beta-Hydroxyisovalerylglycine

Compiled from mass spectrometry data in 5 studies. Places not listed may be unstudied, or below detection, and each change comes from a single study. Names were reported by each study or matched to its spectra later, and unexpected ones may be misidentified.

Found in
- urine (Homo sapiens): 1 study
- colostrum (Homo sapiens): 1 study
- liver (Mus musculus): 1 study
- blood serum (Sus scrofa): 1 study
- heart (Sus scrofa): 1 study

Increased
- postnatal day 56 vs postnatal day 21, vehicle-treated, in liver of C57BL/6 mice: 1.7x (n=6)